Metabolites in rhizosphere soil of potted plants grown without added nitrogen

Offspring plants whose mother plants had differing nitrogen histories were grown in pots of soil with no added nitrogen. Rhizosphere soil, the thin layer that stays attached to roots after loose soil is shaken off, was brushed from the roots, sieved, freeze-dried and extracted with methanol, isopropanol and water. The extracts were profiled by gas chromatography–mass spectrometry, and compounds were identified by matching their spectra and retention indices to a reference library.

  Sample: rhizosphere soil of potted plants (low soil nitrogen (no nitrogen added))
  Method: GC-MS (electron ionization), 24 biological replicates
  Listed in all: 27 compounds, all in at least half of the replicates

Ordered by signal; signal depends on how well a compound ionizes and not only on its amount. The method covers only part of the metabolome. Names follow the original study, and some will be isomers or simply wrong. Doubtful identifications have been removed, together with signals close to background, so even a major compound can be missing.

  Glycerol
  Malonic acid
  Palmitic acid
  Sucrose
  Stearic acid
  MG 16:0
  MG 18:0
  Lactic acid
  Rhamnose
  Fructose
  Citric acid
  Glycolic acid
  Glycerol 3-phosphate
  Arabinose
  Galactose
  FA 18:1
  Mannose
  Myristic acid
  Benzoic acid
  Ribose
  Pentadecanoic acid
  Succinic acid
  Threonine
  myo-Inositol
  Pyroglutamic acid
  Fumaric acid
  Glucose

Glycerol, malonic acid, the saturated fatty acids palmitic and stearic acid, and sucrose are the strongest signals, followed by the monoacylglycerols of the same two fatty acids. Simple sugars such as rhamnose, fructose, arabinose and galactose, together with small organic acids like lactic, citric and glycolic acid, sit lower, which fits soil that receives root exudates and microbial products. Saturated fatty acids and their monoacylglycerols are also common background from plasticware in this kind of analysis, so their high rank should be read with some caution.